Metabolites in cecal contents of wild-type mice (positive-ion LC-MS)

Cecal contents were taken from untreated wild-type mice that served as controls in a study of intestinal MUC2 and acute pancreatitis. The cecum is where much bacterial fermentation takes place, so its contents mix dietary, microbial and host-derived compounds. Metabolites were surveyed by untargeted reverse-phase LC-MS in positive ion mode.

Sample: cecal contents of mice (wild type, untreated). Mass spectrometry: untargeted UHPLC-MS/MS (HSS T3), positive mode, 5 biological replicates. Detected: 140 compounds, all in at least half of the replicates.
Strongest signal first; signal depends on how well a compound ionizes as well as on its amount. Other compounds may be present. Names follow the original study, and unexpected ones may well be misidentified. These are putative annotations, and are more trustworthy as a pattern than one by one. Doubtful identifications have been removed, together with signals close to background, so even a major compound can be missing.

Glutamic acid; LPC 16:0; Valine; Citrulline; Proline; Val-Ile; Indole-3-carboxylic acid; 5-Hydroxyindoleacetic acid; Pantothenic acid; Leu-Val; Phe-Pro.
Val-Val; Uridine; Ile-Ile; Thr-Leu; Lys-Leu; Thr-Ile; Urocanic acid; Imidazolepropionic acid; Sphinganine; Ile-Asp; Ile-Glu.
Alanine; Ala-Val; Tyr-Pro; alpha-Muricholic acid; Glu-Ile; His-Leu; Gln-Ile; Gln-Leu; Creatine; Val-Phe; Gln-Val.
Ala-Ile; Arg-Pro; Riboflavin; Leu-Phe; Gly-Leu; Ile-Ser; Leu-Thr; DG 18:1_18:2; Arg-Leu; Ser-Leu; Gly-Ile.
Leu-Arg; Ile-Arg; Gly-Pro; LPE 16:0; 3,7-Dihydroxy-12-oxocholanoic acid; Lys-Val; Deoxycarnitine; Methionine sulfoxide; Inosine; Pro-Hyp; 2-Aminobutyric acid.
Lys-Tyr; N2-Acetylornithine; Indole-3-carboxaldehyde; Thr-Phe; Met-Pro; Phe-Lys; N-Acetyllysine; Phe-Leu; Ala-Glu; Pro-Arg; Phe-Glu.
Arg-Val; N-Acetylneuraminic acid; Leu-Lys; Pro-Gln; Carnitine; Pipecolic acid; Leu-Glu; Ile-Tyr; Val-Trp; Gln-Ala; Ile-Trp.
Leu-Met; Thymine; Leu-Gly-Gly; 7-Ketodeoxycholic acid; Asp-Ile; 4-Hydroxyproline; Adenosine; Arg-Phe; LPC 18:3; Met-Val; Phe-Ile.
Gln-Gln; CAR 16:0; CAR 2:0; Deoxyguanosine; Gln-Met; Cytosine; LPC 20:4; His-Val; Thr-Tyr; Palmitoylethanolamide; Histamine.
LPC 22:6; Lys-Gly; N6,N6,N6-Trimethyllysine; N-Acetylphenylalanine; CAR 4:0; Gly-Trp; Thr-Arg; Pro-Pro; CAR 12:0; Mannose 6-phosphate; N-Acetylleucine.
Ser-Lys; Urobilin; Asp-Phe; Glycerophosphocholine; N-Acetyltyrosine; 1-Methyladenosine; Met-Arg; Met-Phe; Glu-Trp; 4-Guanidinobutanoic acid; Leu-Asn.
Trp-Leu; Leu-Trp; Pro-Ile; FMN; 1-Methyladenine; Glycine; N-Acetylvaline; Deoxyuridine; Biotin; Ala-Phe; Cyclo(Phe-Pro).
1-Methylguanosine; dAMP; Serotonin; Ser-Trp; Indole-3-acetic acid; N-Acetyltryptophan; Glu-Phe; Cadaverine.

Amino acids such as glutamate, valine, citrulline and proline lead the list, alongside many dipeptides from protein digestion. Bacterial products of tryptophan (indole-3-carboxylic acid, indole-3-carboxaldehyde) and of histidine (urocanic acid, imidazolepropionic acid) are prominent. Riboflavin is detected, as is the mouse bile acid alpha-muricholic acid.